# TG 16:1_34:3

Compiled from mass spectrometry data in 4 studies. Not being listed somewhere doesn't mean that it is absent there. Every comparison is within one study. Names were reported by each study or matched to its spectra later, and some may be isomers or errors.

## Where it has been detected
* blood serum (Homo sapiens): 1 study
* blood plasma (Homo sapiens): 1 study
* breast cancer cell lines (Homo sapiens): 1 study
* EO771 cells (Mus musculus): 1 study

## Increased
* 6 months after COVID-19 hospitalization vs healthy controls [EDTA blood plasma of adults]: 1.5× (n=28)
* palmitoleic acid (5 µM, 2 days) vs DMSO [mouse EO771 breast cancer cells]: 190× (n=3)